Glycerol 3-phosphate (entries 1 to 224 of 449)

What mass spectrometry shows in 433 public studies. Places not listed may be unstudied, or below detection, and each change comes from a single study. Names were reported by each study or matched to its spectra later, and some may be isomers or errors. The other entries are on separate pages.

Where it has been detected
* liver (Mus musculus) [26 studies]
* blood serum (Mus musculus) [25 studies]
* blood plasma (Homo sapiens) [19 studies]
* blood serum (Homo sapiens) [13 studies]
* feces (Mus musculus) [11 studies]
* feces (Homo sapiens) [10 studies]
* blood plasma (Mus musculus) [8 studies]
* urine (Homo sapiens) [6 studies]
* cecal contents (Mus musculus) [6 studies]
* cultured cells (Staphylococcus aureus) [6 studies]
* milk (Bos taurus) [5 studies]
* brain (Mus musculus) [5 studies]
* heart (Mus musculus) [5 studies]
* root (Arabidopsis thaliana) [4 studies]
* head (Drosophila melanogaster) [4 studies]
* cultured cells (Escherichia coli) [4 studies]
* saliva (Homo sapiens) [4 studies]
* colon contents (Mus musculus) [4 studies]
* bone marrow-derived macrophages (Mus musculus) [4 studies]
* cultured cells (Salmonella enterica) [4 studies]
* breast milk (Homo sapiens) [3 studies]
* gastrocnemius muscle (Mus musculus) [3 studies]
* liver (Rattus norvegicus) [3 studies]
* cultured cells (Saccharomyces cerevisiae) [3 studies]
* bloodstream form (Trypanosoma brucei) [3 studies]
* mycelium (Aspergillus fumigatus) [2 studies]
* cultured cells (Bacillus siamensis) [2 studies]
* cultured cells (Chlamydomonas reinhardtii) [2 studies]
* cultured cells (Chlorella sp.) [2 studies]
* intestinal contents (Cyprinus carpio) [2 studies]
* liver (Eleutheronema tetradactylum) [2 studies]
* cecal contents (Gallus gallus) [2 studies]
* root (Glycine max) [2 studies]
* liver (Homo sapiens) [2 studies]
* blood (Homo sapiens) [2 studies]
* MDA-MB-231 cells (Homo sapiens) [2 studies]
* Jurkat cells (Homo sapiens) [2 studies]
* promastigotes (Leishmania donovani) [2 studies]
* bone marrow-derived dendritic cells (Mus musculus) [2 studies]
* lung (Mus musculus) [2 studies]
* hippocampus (Mus musculus) [2 studies]
* colon (Mus musculus) [2 studies]
* liver tumor (Mus musculus) [2 studies]
* cerebral cortex (Mus musculus) [2 studies]
* immortalized bone marrow-derived macrophages (Mus musculus) [2 studies]
* quadriceps muscle (Mus musculus) [2 studies]
* leaf (Nicotiana tabacum) [2 studies]
* liver (Oncorhynchus mykiss) [2 studies]
* grain (Oryza sativa) [2 studies]
* blood serum (Rattus norvegicus) [2 studies]
* cultured cells (Streptococcus pneumoniae) [2 studies]
* blood serum (Sus scrofa) [2 studies]
* rhizosphere soil (microbial community) [2 studies]
* whey (Acetobacter fabarum with Lactococcus lactis with Bos taurus) [1 study]
* whey (Acetobacter ghanensis with Lactococcus lactis with Bos taurus) [1 study]
* cultured cells (Acidithiobacillus ferrooxidans) [1 study]
* salivary gland (Aedes aegypti) [1 study]
* cultured cells (Aeromonas veronii) [1 study]
* skin (Ahaetulla prasina) [1 study]
* leaf (Amaranthus caudatus) [1 study]
* seed (Amaranthus caudatus) [1 study]
* leaf (Amaranthus cruentus) [1 study]
* seed (Amaranthus cruentus) [1 study]
* leaf (Amaranthus hypochondriacus) [1 study]
* seed (Amaranthus hypochondriacus) [1 study]
* brain (Apis mellifera) [1 study]
* hindgut (Apis mellifera) [1 study]
* abdomen (Apis mellifera) [1 study]
* seedling (Arabidopsis thaliana) [1 study]
* seed (Arabidopsis thaliana) [1 study]
* leaf (Arabidopsis thaliana) [1 study]
* shoot (Arabidopsis thaliana) [1 study]
* aerial parts (Arabidopsis thaliana) [1 study]
* conidia (Aspergillus nidulans) [1 study]
* polyp (Aurelia coerulea) [1 study]
* polyp (Aurelia coerulea with Bacillus paramycoides) [1 study]
* fruiting body (Auricularia heimuer) [1 study]
* grain (Avena sativa) [1 study]
* coelomic fluid (Azumapecten farreri) [1 study]
* taproot (Beta vulgaris) [1 study]
* brain (Bombus terrestris) [1 study]
* hemolymph (Bombus terrestris) [1 study]
* whole organism (Bombyx mori) [1 study]
* whole larva (Bombyx mori) [1 study]
* rumen fluid (Bos grunniens) [1 study]
* milk (Bos grunniens) [1 study]
* MDBK cells (Bos taurus) [1 study]
* rumen fluid (Bos taurus) [1 study]
* colostrum (Bos taurus) [1 study]
* kefir (Bos taurus) [1 study]
* milk (Bubalus bubalis) [1 study]
* L4/young adult (Caenorhabditis elegans) [1 study]
* leaf (Camelina sativa) [1 study]
* milk (Camelus bactrianus) [1 study]
* cultured cells (Candida glabrata) [1 study]
* skeletal muscle (Capra hircus) [1 study]
* milk (Capra hircus) [1 study]
* ovary (Capra hircus) [1 study]
* uterus (Capra hircus) [1 study]
* seed (Chenopodium album) [1 study]
* seed (Chenopodium formosanum) [1 study]
* seed (Chenopodium quinoa) [1 study]
* Vero cells (Chlorocebus aethiops) [1 study]
* pistil (Clematis) [1 study]
* leaf (Cucumis sativus) [1 study]
* hindgut (Cyprinus carpio) [1 study]
* hindgut (Cyprinus carpio with Aeromonas hydrophila) [1 study]
* larva (Danio rerio) [1 study]
* larva (Danio rerio with Streptococcus pneumoniae) [1 study]
* intestine (Danio rerio) [1 study]
* cultured cells (Ditylum sp.) [1 study]
* whole body (Drosophila melanogaster) [1 study]
* hemolymph (Drosophila melanogaster) [1 study]
* muscle (Drosophila melanogaster) [1 study]
* intestine (Eleutheronema tetradactylum) [1 study]
* blood plasma (Equus caballus) [1 study]
* milk (Equus caballus) [1 study]
* feces (Felis catus) [1 study]
* root (Fragaria x ananassa) [1 study]
* lung (Gallus gallus) [1 study]
* lung (Gallus gallus with Avian orthoavulavirus 1) [1 study]
* feces (Gallus gallus) [1 study]
* liver (Gallus gallus) [1 study]
* subcutaneous adipose tissue (Gallus gallus domesticus) [1 study]
* tuber (Gastrodia elata with Heyndrickxia coagulans) [1 study]
* trophozoites (Giardia duodenalis) [1 study]
* trophozoites (Giardia duodenalis with Giardia lamblia virus) [1 study]
* mycelium (Glomerella cingulata) [1 study]
* hypocotyl (Glycine max with Rhizoctonia solani) [1 study]
* seed (Glycine max) [1 study]
* stem (Glycine max) [1 study]
* erythroblasts (Homo sapiens) [1 study]
* HEK293 cells (Homo sapiens) [1 study]
* iPSC-derived cardiomyocytes (Homo sapiens) [1 study]
* HL-60 cells (Homo sapiens) [1 study]
* HCCLM3 cells (Homo sapiens) [1 study]
* myometrium (Homo sapiens) [1 study]
* carotid atherosclerotic plaque (Homo sapiens) [1 study]
* vaginal secretion (Homo sapiens) [1 study]
* brain organoids (Homo sapiens) [1 study]
* Huh7 cells (Homo sapiens) [1 study]
* H1792 cells (Homo sapiens) [1 study]
* colostrum (Homo sapiens) [1 study]
* U2OS cells (Homo sapiens) [1 study]
* A549 cells (Homo sapiens) [1 study]
* THLE-2 cells (Homo sapiens) [1 study]
* left atrial appendage (Homo sapiens) [1 study]
* monocytes (Homo sapiens) [1 study]
* CD14+ monocytes (Homo sapiens) [1 study]
* tear fluid (Homo sapiens) [1 study]
* pluripotent stem cells (Homo sapiens) [1 study]
* definitive endoderm (Homo sapiens) [1 study]
* kidney (Homo sapiens) [1 study]
* biliary organoids (Homo sapiens) [1 study]
* podocytes (Homo sapiens) [1 study]
* SH-SY5Y cells (Homo sapiens) [1 study]
* AGS cells (Homo sapiens with Helicobacter pylori) [1 study]
* AGS cells (Homo sapiens with Helicobacter pylori with Latilactobacillus sakei) [1 study]
* AGS cells (Homo sapiens) [1 study]
* bronchial epithelial lining fluid (Homo sapiens) [1 study]
* sputum (Homo sapiens) [1 study]
* Ramos cells (Homo sapiens) [1 study]
* B cells (Homo sapiens) [1 study]
* B cells (Homo sapiens with Human gammaherpesvirus 4) [1 study]
* PC-3M cells (Homo sapiens) [1 study]
* ciPTEC cells (Homo sapiens) [1 study]
* Calu-3 cells (Homo sapiens) [1 study]
* skin (Homo sapiens) [1 study]
* HEK293T cells (Homo sapiens) [1 study]
* patient-derived xenograft tumor (Homo sapiens with Mus musculus) [1 study]
* leukocytes (Homo sapiens) [1 study]
* THP-1 cells (Homo sapiens) [1 study]
* U-87 MG cells (Homo sapiens) [1 study]
* U-373MG cells (Homo sapiens) [1 study]
* SCC13 cells (Homo sapiens) [1 study]
* MCF-7 cells (Homo sapiens) [1 study]
* HSC-3 cells (Homo sapiens) [1 study]
* ciPTEC-14.4 cells (Homo sapiens) [1 study]
* activated T cells (Homo sapiens) [1 study]
* milk (Homo sapiens) [1 study]
* small cell lung cancer cells (Homo sapiens) [1 study]
* Lu-139 xenograft tumor (Homo sapiens with Mus musculus) [1 study]
* xenograft tumor (Homo sapiens with Mus musculus) [1 study]
* glioblastoma xenograft (Homo sapiens with Mus musculus) [1 study]
* nasal mucus (Homo sapiens) [1 study]
* neuroepithelial stem cells (Homo sapiens) [1 study]
* MOLT-16 cells (Homo sapiens) [1 study]
* ascending aorta (Homo sapiens) [1 study]
* colorectum (Homo sapiens) [1 study]
* OVCAR-8 cells (Homo sapiens) [1 study]
* 786-O cells (Homo sapiens) [1 study]
* in vitro-differentiated adipocytes (Homo sapiens) [1 study]
* pancreas (Homo sapiens) [1 study]
* Panc 10.05 cells (Homo sapiens) [1 study]
* HepG2 cells (Homo sapiens) [1 study]
* leaf (Hordeum vulgare) [1 study]
* ISE6 cells (Ixodes scapularis) [1 study]
* ISE6 cells (Ixodes scapularis with Anaplasma phagocytophilum) [1 study]
* ISE6 cells (Ixodes scapularis with Borrelia burgdorferi) [1 study]
* ISE6 cells (Ixodes scapularis with Rickettsia buchneri) [1 study]
* flower (Kalanchoe fedtschenkoi) [1 study]
* shoot tip (Kalanchoe fedtschenkoi) [1 study]
* root tip (Kalanchoe fedtschenkoi) [1 study]
* stem (Kalanchoe fedtschenkoi) [1 study]
* mycelium (Kitasatospora aureofaciens) [1 study]
* cultured cells (Klebsiella pneumoniae) [1 study]
* cultured cells (Komagataella phaffii) [1 study]
* fermented milk (Lactococcus lactis with Bos taurus) [1 study]
* whey (Lactococcus lactis with Bos taurus) [1 study]
* promastigotes (Leishmania lainsoni) [1 study]
* axenic amastigotes (Leishmania lainsoni) [1 study]
* whole plant (Lemna aequinoctialis) [1 study]
* anterior insular cortex (Macaca fascicularis) [1 study]
* parietal cortex (Macaca fascicularis) [1 study]
* primary visual cortex (Macaca fascicularis) [1 study]
* colon (Macaca fascicularis) [1 study]
* seed (Medicago truncatula) [1 study]
* cultured cells (Mesotaenium endlicherianum) [1 study]
* cultured cells (Microcystis aeruginosa) [1 study]
* cultured cells (Micromonas pusilla) [1 study]
* glioblastoma (Mus musculus) [1 study]
* chondrocytes (Mus musculus) [1 study]
* ileal contents (Mus musculus) [1 study]
* lung (Mus musculus with Aspergillus fumigatus) [1 study]